PA 18:0_22:4

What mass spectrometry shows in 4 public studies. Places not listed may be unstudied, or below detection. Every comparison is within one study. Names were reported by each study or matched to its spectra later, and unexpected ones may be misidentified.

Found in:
* 786-O xenograft tumor (Homo sapiens with Mus musculus): 1 study
* heart (Mus musculus): 1 study
* skin wound (Mus musculus): 1 study

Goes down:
* biofilm-infected diabetic skin wound tissue of C57BL/6J mice | Rhein hydrogel vs vehicle | 2.3x (n=3)
* donor T follicular helper cells sorted from spleens of mouse recipients 8 days after LCMV infection | Acaca deficiency vs control, day 8 after LCMV infection | 3.6x (n=4)